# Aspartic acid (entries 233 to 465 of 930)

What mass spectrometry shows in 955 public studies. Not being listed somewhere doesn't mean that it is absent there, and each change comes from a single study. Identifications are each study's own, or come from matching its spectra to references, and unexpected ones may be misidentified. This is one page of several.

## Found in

intestine (Eleutheronema tetradactylum) | 1 study
biofilm (Enterococcus faecalis) | 1 study
cultured cells (Enterococcus faecalis) | 1 study
epidermis (Epinephelus fuscoguttatus x Epinephelus lanceolatus) | 1 study
blood plasma (Equus caballus) | 1 study
floral nectar (Eriobotrya japonica) | 1 study
honey (Eriobotrya japonica) | 1 study
cultured cells (Euglena gracilis) | 1 study
feces (Felis catus) | 1 study
leaf (Festuca rubra) | 1 study
fine root (Festuca rubra) | 1 study
cultured cells (Fistulifera pelliculosa) | 1 study
root (Fragaria x ananassa) | 1 study
fruit (Fragaria x ananassa) | 1 study
fruit (Fragaria × ananassa) | 1 study
mycelium (Fusarium oxysporum) | 1 study
leaf (Galium mollugo) | 1 study
fine root (Galium mollugo) | 1 study
ileal contents (Gallus gallus) | 1 study
blood plasma (Gallus gallus) | 1 study
blood plasma (Gallus gallus with Mycoplasma synoviae) | 1 study
intestinal contents (Gallus gallus) | 1 study
seminal plasma (Gallus gallus) | 1 study
cecum (Gallus gallus) | 1 study
feces (Gallus gallus) | 1 study
liver (Gallus gallus) | 1 study
subcutaneous adipose tissue (Gallus gallus domesticus) | 1 study
fruit peel (Garcinia mangostana) | 1 study
fruit flesh (Garcinia mangostana) | 1 study
cultured cells (Gephyrocapsa oceanica) | 1 study
leaf (Geranium pratense) | 1 study
fine root (Geranium pratense) | 1 study
trophozoites (Giardia duodenalis) | 1 study
trophozoites (Giardia duodenalis with Giardia lamblia virus) | 1 study
mycelium (Glomerella cingulata) | 1 study
hemolymph (Glossina morsitans morsitans) | 1 study
hypocotyl (Glycine max with Rhizoctonia solani) | 1 study
fermented soybean (Glycine max) | 1 study
tempeh (Glycine max with Rhizopus sp.) | 1 study
seed (Glycine max) | 1 study
stem (Glycine max) | 1 study
leaf (Glycine max) | 1 study
leaf (Glycine soja) | 1 study
cultured cells (Hannaella zeae) | 1 study
cultured cells (Heterosigma akashiwo) | 1 study
peripheral blood mononuclear cells (Homo sapiens) | 1 study
erythroblasts (Homo sapiens) | 1 study
SiHa cells (Homo sapiens) | 1 study
nasal cavity (Homo sapiens) | 1 study
iPSC-derived cardiomyocytes (Homo sapiens) | 1 study
HONE-1 cells (Homo sapiens) | 1 study
HL-60 cells (Homo sapiens) | 1 study
HAP1 cells (Homo sapiens) | 1 study
colorectal tumor (Homo sapiens) | 1 study
carotid atherosclerotic plaque (Homo sapiens) | 1 study
granulosa cells (Homo sapiens) | 1 study
KGN cells (Homo sapiens) | 1 study
follicular fluid (Homo sapiens) | 1 study
bronchoalveolar lavage fluid (Homo sapiens with Mycoplasma pneumoniae) | 1 study
vaginal secretion (Homo sapiens) | 1 study
iPSC-derived neural cells (Homo sapiens) | 1 study
vagina (Homo sapiens) | 1 study
brain organoids (Homo sapiens) | 1 study
HCT116 cells (Homo sapiens) | 1 study
H1792 cells (Homo sapiens) | 1 study
bronchoalveolar lavage fluid (Homo sapiens) | 1 study
colostrum (Homo sapiens) | 1 study
HK-2 cells (Homo sapiens) | 1 study
engineered heart tissue (Homo sapiens) | 1 study
dried blood spot (Homo sapiens) | 1 study
stomach (Homo sapiens) | 1 study
diabetic foot ulcer (Homo sapiens with Staphylococcus aureus) | 1 study
colon (Homo sapiens) | 1 study
THLE-2 cells (Homo sapiens) | 1 study
RPTEC/TERT1 cells (Homo sapiens) | 1 study
left atrial appendage (Homo sapiens) | 1 study
cerebrospinal fluid (Homo sapiens) | 1 study
monocytes (Homo sapiens) | 1 study
thrombus (Homo sapiens) | 1 study
adipose tissue (Homo sapiens) | 1 study
skin fibroblasts (Homo sapiens) | 1 study
tear fluid (Homo sapiens) | 1 study
platelets (Homo sapiens) | 1 study
A549 cells (Homo sapiens with Alphainfluenzavirus influenzae) | 1 study
pluripotent stem cells (Homo sapiens) | 1 study
definitive endoderm (Homo sapiens) | 1 study
kidney (Homo sapiens) | 1 study
biliary organoids (Homo sapiens) | 1 study
Hep3B cells (Homo sapiens) | 1 study
SH-SY5Y cells (Homo sapiens) | 1 study
corneal epithelial cells (Homo sapiens) | 1 study
corneal epithelial cells (Homo sapiens with Panax notoginseng) | 1 study
A2780/DDP cells (Homo sapiens) | 1 study
breast (Homo sapiens) | 1 study
bronchial epithelial lining fluid (Homo sapiens) | 1 study
sputum (Homo sapiens) | 1 study
Ramos cells (Homo sapiens) | 1 study
B cells (Homo sapiens) | 1 study
B cells (Homo sapiens with Human gammaherpesvirus 4) | 1 study
PC-3M cells (Homo sapiens) | 1 study
ciPTEC cells (Homo sapiens) | 1 study
sweat (Homo sapiens) | 1 study
Calu-3 cells (Homo sapiens) | 1 study
skin (Homo sapiens) | 1 study
HEK293T cells (Homo sapiens) | 1 study
patient-derived xenograft tumor (Homo sapiens with Mus musculus) | 1 study
breast tumor (Homo sapiens) | 1 study
meconium (Homo sapiens) | 1 study
leukocytes (Homo sapiens) | 1 study
blood plasma (Homo sapiens with Trypanosoma brucei) | 1 study
MIA PaCa-2 cells (Homo sapiens) | 1 study
SCC13 cells (Homo sapiens) | 1 study
semen (Homo sapiens) | 1 study
MCF-7 cells (Homo sapiens) | 1 study
HSC-3 cells (Homo sapiens) | 1 study
ciPTEC-14.4 cells (Homo sapiens) | 1 study
NCI-H295R cells (Homo sapiens) | 1 study
activated T cells (Homo sapiens) | 1 study
glioblastoma xenograft (Homo sapiens with Mus musculus) | 1 study
umbilical vein endothelial cells (Homo sapiens) | 1 study
nasal mucus (Homo sapiens) | 1 study
neuroepithelial stem cells (Homo sapiens) | 1 study
H9 embryonic stem cells (Homo sapiens) | 1 study
MOLT-16 cells (Homo sapiens) | 1 study
regulatory T cells (Homo sapiens) | 1 study
ascending aorta (Homo sapiens) | 1 study
colorectum (Homo sapiens) | 1 study
OVCAR-8 cells (Homo sapiens) | 1 study
786-O cells (Homo sapiens) | 1 study
lung (Homo sapiens) | 1 study
pancreas (Homo sapiens) | 1 study
Panc 10.05 cells (Homo sapiens) | 1 study
leaf (Hordeum vulgare) | 1 study
grain (Hordeum vulgare) | 1 study
fruit pulp (Hylocereus monacanthus x Hylocereus undatus) | 1 study
ISE6 cells (Ixodes scapularis) | 1 study
ISE6 cells (Ixodes scapularis with Anaplasma phagocytophilum) | 1 study
ISE6 cells (Ixodes scapularis with Borrelia burgdorferi) | 1 study
ISE6 cells (Ixodes scapularis with Rickettsia buchneri) | 1 study
leaf (Kandelia obovata) | 1 study
mycelium (Kitasatospora aureofaciens) | 1 study
leaf (Knautia arvensis) | 1 study
fine root (Knautia arvensis) | 1 study
cultured cells (Lactiplantibacillus plantarum) | 1 study
fermented milk (Lactococcus lactis with Bos taurus) | 1 study
whey (Lactococcus lactis with Bos taurus) | 1 study
leaf (Lathyrus pratensis) | 1 study
fine root (Lathyrus pratensis) | 1 study
shoot (Lavandula angustifolia) | 1 study
promastigotes (Leishmania lainsoni) | 1 study
axenic amastigotes (Leishmania lainsoni) | 1 study
whole plant (Lemna aequinoctialis) | 1 study
shoot (Lotus burttii) | 1 study
shoot (Lotus corniculatus) | 1 study
leaf (Lotus corniculatus) | 1 study
fine root (Lotus corniculatus) | 1 study
shoot (Lotus creticus) | 1 study
shoot (Lotus filicaulis) | 1 study
shoot (Lotus tenuis) | 1 study
shoot (Lotus uliginosus) | 1 study
bud (Lycium barbarum) | 1 study
forewing (Lycorma delicatula) | 1 study
anterior insular cortex (Macaca fascicularis) | 1 study
parietal cortex (Macaca fascicularis) | 1 study
primary visual cortex (Macaca fascicularis) | 1 study
colon (Macaca fascicularis) | 1 study
bone marrow plasma (Macaca fascicularis with Plasmodium knowlesi) | 1 study
blood plasma (Macaca mulatta with Plasmodium knowlesi) | 1 study
bone marrow plasma (Macaca mulatta with Plasmodium knowlesi) | 1 study
hemolymph (Macrobrachium rosenbergii) | 1 study
fruit flesh (Malus domestica) | 1 study
feces (Manis javanica with Manis pentadactyla) | 1 study
seed (Medicago truncatula) | 1 study
leaf (Medicago x varia) | 1 study
fine root (Medicago x varia) | 1 study
cultured cells (Mesorhizobium metallidurans) | 1 study
cultured cells (Mesotaenium endlicherianum) | 1 study
cultured cells (Microcystis aeruginosa) | 1 study
cultured cells (Micromonas pusilla) | 1 study
intestinal contents (Micropterus salmoides) | 1 study
acute myeloid leukemia cells (Mus musculus) | 1 study
glioblastoma (Mus musculus) | 1 study
cecal contents (Mus musculus with Clostridioides difficile) | 1 study
duodenal contents (Mus musculus) | 1 study
jejunal contents (Mus musculus) | 1 study
ileal contents (Mus musculus) | 1 study
lung (Mus musculus with Aspergillus fumigatus) | 1 study
brown adipocytes (Mus musculus) | 1 study
sperm (Mus musculus) | 1 study
skin (Mus musculus) | 1 study
blood (Mus musculus) | 1 study
dorsal skin (Mus musculus) | 1 study
B16 cells (Mus musculus) | 1 study
C2C12 cells (Mus musculus) | 1 study
femur (Mus musculus) | 1 study
heart left ventricle (Mus musculus) | 1 study
group 2 innate lymphoid cells (Mus musculus) | 1 study
eosinophils (Mus musculus) | 1 study
feces (Mus musculus with Rhizopus microsporus) | 1 study
Kupffer cells (Mus musculus) | 1 study
jejunum (Mus musculus) | 1 study
medial prefrontal cortex (Mus musculus) | 1 study
frontal lobe (Mus musculus) | 1 study
feces (Mus musculus with Limosilactobacillus fermentum) | 1 study
4T1 tumor (Mus musculus) | 1 study
KPC cells (Mus musculus) | 1 study
MSIE cells (Mus musculus) | 1 study
MC3T3-E1 cells (Mus musculus) | 1 study
mammary epithelial organoids (Mus musculus) | 1 study
CD4+ T cells (Mus musculus) | 1 study
subcutaneous adipose tissue (Mus musculus) | 1 study
proximal tubular epithelial cells (Mus musculus) | 1 study
colonic contents (Mus musculus) | 1 study
J2 macrophages (Mus musculus) | 1 study
J2 macrophages (Mus musculus with Cowpox virus) | 1 study
gut contents (Mus musculus) | 1 study
intestinal contents (Mus musculus with Escherichia coli) | 1 study
NIH-3T3 cells (Mus musculus) | 1 study
lens (Mus musculus) | 1 study
lens fiber cells (Mus musculus) | 1 study
epididymal white adipose tissue (Mus musculus) | 1 study
visceral white adipose tissue (Mus musculus) | 1 study
CD8-positive T cells (Mus musculus) | 1 study
forebrain (Mus musculus with Toxoplasma gondii) | 1 study
urine (Mus musculus) | 1 study
embryonic stem cells (Mus musculus) | 1 study
prostate (Mus musculus) | 1 study
fetal serum (Mus musculus) | 1 study
Th1 cells (Mus musculus) | 1 study
B cells (Mus musculus) | 1 study
entorhinal cortex (Mus musculus) | 1 study
primary visual cortex (Mus musculus) | 1 study
induced renal tubular epithelial cells (Mus musculus) | 1 study